## Short- and branched-chain fatty acids in feces of mice with DSS-induced colitis

Dextran sulfate sodium (DSS) in drinking water damages the colonic epithelium and is a standard way to induce acute colitis in mice. These C57BL/6J mice received 2% DSS for five days, then plain water for five more, with no probiotic. Feces collected at day 10 were analysed by targeted GC-MS against isotope-labelled standards for the short-chain fatty acids that gut bacteria produce by fermentation.

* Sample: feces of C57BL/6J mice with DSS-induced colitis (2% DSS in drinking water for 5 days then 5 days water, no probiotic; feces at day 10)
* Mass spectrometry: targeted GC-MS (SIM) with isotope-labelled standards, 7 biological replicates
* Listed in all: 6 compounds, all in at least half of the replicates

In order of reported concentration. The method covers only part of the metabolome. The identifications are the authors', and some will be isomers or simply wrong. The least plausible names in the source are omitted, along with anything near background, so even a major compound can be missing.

1. Acetic acid
2. Propionic acid — detected in 6 of 7
3. Butyric acid
4. Isovaleric acid
5. 2-Methylbutyric acid
6. Valeric acid — detected in 5 of 7

Acetate dominates, followed by propionate and then butyrate, the usual ordering of the main fermentation acids in rodent feces. The branched-chain acids isovalerate and 2-methylbutyrate, which come mainly from bacterial breakdown of branched-chain amino acids, and straight-chain valerate are minor. Isovaleric and 2-methylbutyric acid co-elute and were separated only by their fragment ions.